## 8-Methylthiooctyl glucosinolate

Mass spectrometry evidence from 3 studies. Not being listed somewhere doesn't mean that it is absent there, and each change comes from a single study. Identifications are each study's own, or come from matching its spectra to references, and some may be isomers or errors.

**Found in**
- seedling (Arabidopsis thaliana)  1 study
- flower (Arabidopsis thaliana)  1 study

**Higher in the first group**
- bglu23 bglu21 double mutant vs wild type, homogenates before incubation [homogenates of aerial parts of 7-day-old Arabidopsis thaliana seedlings]: 2.8-fold (n=3)